**Galactose versus glucose as carbon source in Streptococcus pneumoniae ear isolate 947 (serotype 14), GC-MS metabolites**

Pneumococcal strain 947 was grown in chemically defined RPMI medium with either 0.5% galactose or 0.5% glucose as the sugar, and harvested at the same optical density. Galactose is abundant in host glycans of the airway. Pneumococci break it down through the Leloir and tagatose-6-phosphate pathways, and it supports slower growth than glucose. Cell extracts were analysed by targeted GC-MS.

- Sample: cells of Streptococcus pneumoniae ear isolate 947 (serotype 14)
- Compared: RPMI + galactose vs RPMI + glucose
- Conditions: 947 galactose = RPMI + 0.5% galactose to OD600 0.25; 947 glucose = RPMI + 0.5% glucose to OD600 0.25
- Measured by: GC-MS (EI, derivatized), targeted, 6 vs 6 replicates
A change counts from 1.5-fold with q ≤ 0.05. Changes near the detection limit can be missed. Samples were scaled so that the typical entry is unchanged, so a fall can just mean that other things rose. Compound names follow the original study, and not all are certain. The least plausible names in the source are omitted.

Of 56 compounds compared, 5 were higher and 6 lower in “947 galactose” than in “947 glucose”.

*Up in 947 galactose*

| compound | factor | same direction in |
| --- | --- | --- |
| Sedoheptulose 7-phosphate | 2.9-fold | 6/6 |
| 3-Phosphoglyceric acid | 2.6-fold | 6/6 |
| Phosphoenolpyruvic acid | 2.6-fold | 6/6 |
| 2-Phosphoglyceric acid | 2.5-fold | 6/6 |
| Pyruvic acid | 1.6-fold | 6/6 |

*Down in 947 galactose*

| metabolite | factor | same direction in |
| --- | --- | --- |
| Glutamine | 3.1-fold | 6/6 |
| Glutamic acid | 2.3-fold | 6/6 |
| Thymidine | 2-fold | 6/6 |
| Hypoxanthine | 2-fold | 6/6 |
| Methionine | 1.9-fold | 6/6 |
| Alanine | 1.7-fold | 6/6 |

On galactose, the lower glycolytic intermediates (3-phosphoglyceric acid, 2-phosphoglyceric acid and phosphoenolpyruvic acid) are higher, along with sedoheptulose 7-phosphate. In lactic acid bacteria, such a build-up on galactose is commonly linked to reduced pyruvate kinase activation. Glutamine and glutamic acid are lower.